PC P-38:1

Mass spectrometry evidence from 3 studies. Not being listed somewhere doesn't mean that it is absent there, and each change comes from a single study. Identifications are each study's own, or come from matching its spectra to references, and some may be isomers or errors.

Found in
• heart left ventricle (Homo sapiens)	1 study
• gastrocnemius muscle (Mus musculus)	1 study
• heart (Mus musculus)	1 study